== 7,4'-Dihydroxyflavone ==

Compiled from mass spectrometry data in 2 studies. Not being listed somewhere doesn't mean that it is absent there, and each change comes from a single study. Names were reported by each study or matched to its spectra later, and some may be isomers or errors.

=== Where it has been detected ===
* root (Medicago sativa) [1 study]
* leaf (Medicago sativa) [1 study]

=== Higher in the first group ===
* October (5 °C soil, cold acclimation) vs September (20 °C soil), cv. Zhaodong [roots of field-grown Medicago sativa (alfalfa) on saline-alkali soil]: 3× (n=4)

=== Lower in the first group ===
* October (5 °C soil, cold acclimation) vs September (20 °C soil), cv. Blue Moon [roots of field-grown Medicago sativa (alfalfa) on saline-alkali soil]: 8.3× (n=4)
* cv. Zhaodong vs cv. Blue Moon, September (20 °C soil) [roots of field-grown Medicago sativa (alfalfa) on saline-alkali soil]: 29× (n=4)